**Sedoheptulose 7-phosphate in mouse heart after four weeks of swimming versus sedentary controls**

Mice swam twice daily on a ramped schedule for four weeks, a regimen that causes physiological cardiac hypertrophy. Hearts were collected 24 hours after the final session and compared with those of sedentary mice. The study asks whether exercise raises flux through the pentose phosphate pathway, which supplies NADPH for antioxidant defence, and whether this protects the heart against ischemia/reperfusion injury.

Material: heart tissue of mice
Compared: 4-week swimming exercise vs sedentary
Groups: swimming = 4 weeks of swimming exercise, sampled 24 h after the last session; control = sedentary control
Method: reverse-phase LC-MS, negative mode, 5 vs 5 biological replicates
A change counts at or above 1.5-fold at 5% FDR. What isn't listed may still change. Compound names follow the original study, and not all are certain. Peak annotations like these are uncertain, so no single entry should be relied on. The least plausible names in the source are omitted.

Of 7 compounds tested, 1 was higher and none lower in “swimming” than in “control”.

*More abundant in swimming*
{"name": "Sedoheptulose 7-phosphate", "factor": "7.3-fold"}

Sedoheptulose 7-phosphate is an intermediate of the non-oxidative branch of the pentose phosphate pathway, formed by transketolase. A higher steady-state level of an intermediate does not by itself show that pathway flux increased.